**Positive-mode metabolite profile of fresh wolfberry (Lycium barbarum) shoot buds**

Wolfberry tea is made in China from the young shoot tips of Lycium barbarum, here the cultivar Ningqicai No.1. These are freshly picked, unprocessed buds from the top 4 cm of the shoots. They were freeze-dried and measured by targeted LC-MS/MS in positive ion mode.

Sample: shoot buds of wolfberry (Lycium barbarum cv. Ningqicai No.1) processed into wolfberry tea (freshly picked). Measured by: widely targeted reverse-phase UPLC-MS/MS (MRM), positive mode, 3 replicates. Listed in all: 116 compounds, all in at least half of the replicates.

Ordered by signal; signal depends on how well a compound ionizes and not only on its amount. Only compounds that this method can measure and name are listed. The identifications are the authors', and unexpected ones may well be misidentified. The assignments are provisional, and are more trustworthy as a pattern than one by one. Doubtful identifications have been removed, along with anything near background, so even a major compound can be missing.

- Adenine
- Feruloylagmatine
- Betaine
- Choline
- N-Caffeoylputrescine
- 5'-Methylthioadenosine
- LPC 18:1
- Guanosine
- Spermine
- LPE 18:2
- Tyramine
- Trigonelline
- Caffeoylspermidine
- Nicotinamide
- Val-Phe
- LPC 18:3
- N-p-Coumaroylspermidine
- 4-Hydroxycinnamoylagmatine
- Calystegine B1
- LPE 18:3
- Scopolin
- Feruloylputrescine
- LPC 16:0
- Riboflavin
- Bis(caffeoyl)spermidine
- LPE 16:0
- Lysine
- 2-Phenylethanol
- Rutin
- Threonine
- Lyciumin B
- Isoleucine (tentative)
- Glutamine
- Dihydroferuloylputrescine
- Spermidine
- Leucine (tentative)
- Calystegine B2
- Isoquercitrin (tentative)
- Scopoletin
- LPC 18:0
- Pipecolic acid
- Dihydrocaffeoylputrescine
- Citrulline
- Caffeoyl-dihydrocaffeoyl spermidine
- p-Coumaroylputrescine
- Valine
- Tyrosine
- N1-Dihydrocaffeoyl-N10-coumaroylspermidine
- Putrescine
- N-Feruloyltyramine
- Pyridoxine
- Pyridoxal
- MG 18:3 (tentative)
- Glutamic acid
- N1-Caffeoyl-N10-feruloylspermidine
- Asparagine
- Proline
- Arginine
- Cytidine
- N1,N10-Dicoumaroylspermidine
- LPE 18:1
- N-Acetylglucosamine
- S-Adenosylmethionine
- Thiamine
- Deoxyadenosine
- MG 18:2 (tentative)
- N1,N10-Diferuloylspermidine
- Methionine
- Histidine
- Calystegine A3
- Deoxycytidine
- GABA
- Deoxyguanosine
- Hypoxanthine
- Thymidine
- 5'-O-beta-D-Glucosylpyridoxine
- Phenylalanine
- Caffeoylspermine
- Lyciumamide A
- Adenosine
- MG 16:0
- LPC 18:2
- LPC 14:0
- Pro-Leu
- Nicotinic acid
- Guanine
- Calystegine
- Lyciumamide C
- LPE 18:0
- Glycerophosphocholine
- Serine
- Lyciumin A
- Val-Leu
- Nicotianamine
- Kukoamine A
- AMP
- 2'-Deoxyinosine
- Ser-Ile
- N-Feruloyloctopamine
- Dihydrocaffeoylspermine
- dAMP
- N-p-Coumaroyltyramine
- Diferuloylputrescine
- Pro-Phe
- 1-Aminocyclopropanecarboxylic acid
- CMP
- MG 18:1
- Bis(dihydrocaffeoyl)spermine
- Inosine
- beta-Alanine
- 4-Hydroxycinnamic acid
- 3-O-Feruloylquinic acid
- GMP
- gamma-Glu-Val
- Dihydrocaffeoyltyramine | found in 2 of 3
- N1,N10-Dihydrocaffeoylspermidine | found in 2 of 3

Hydroxycinnamic acid amides of polyamines and agmatine are prominent, among them feruloylagmatine, caffeoylputrescine and caffeoylspermidine; polyamine conjugates of this kind are common in the nightshade family, to which Lycium belongs. Calystegines, nortropane alkaloids known from Lycium, and lyciumin cyclic peptides were also detected. Choline, betaine and lysophospholipids rank high as well.